# Hindgut metabolites of Bombus terrestris workers fed Lactobacillus apis versus sucrose-only controls

Worker bumblebees were given sucrose solution with or without the gut symbiont Lactobacillus apis, a member of the Lactobacillus Firm-5 cluster isolated from bumblebee hindguts, from three days after emergence for nine days. Their hindguts were dissected, and each sample pools hindguts from about a dozen bees of the same colony. Small molecules were profiled by untargeted reverse-phase LC-MS/MS in positive ion mode. Firm-5 lactobacilli carry many sugar-transport and sugar-metabolism genes, and in this study supplementation was linked to better long-term memory.

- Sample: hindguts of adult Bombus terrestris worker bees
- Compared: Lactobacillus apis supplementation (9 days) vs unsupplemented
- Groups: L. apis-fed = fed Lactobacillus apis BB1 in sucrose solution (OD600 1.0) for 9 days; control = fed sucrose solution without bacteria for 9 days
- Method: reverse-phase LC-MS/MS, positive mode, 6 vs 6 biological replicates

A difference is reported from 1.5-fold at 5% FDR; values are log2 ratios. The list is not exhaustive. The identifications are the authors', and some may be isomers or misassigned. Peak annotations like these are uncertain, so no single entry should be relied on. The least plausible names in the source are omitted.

Of 72 compounds compared, 3 were higher and none lower in “L. apis-fed” than in “control”.

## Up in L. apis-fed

| name | log2 ratio |
| --- | --- |
| Maltose | +2.6 |
| Fructose 6-phosphate | +1.6 |
| Malic acid | +1.4 |

The three rising compounds listed all belong to central carbohydrate metabolism: the disaccharide maltose, the glycolytic intermediate fructose 6-phosphate and the citric-acid-cycle intermediate malic acid. Because the hindgut holds the supplemented bacteria and ingested food as well as host tissue, these shifts may come from bacterial activity or gut contents rather than from bee cells.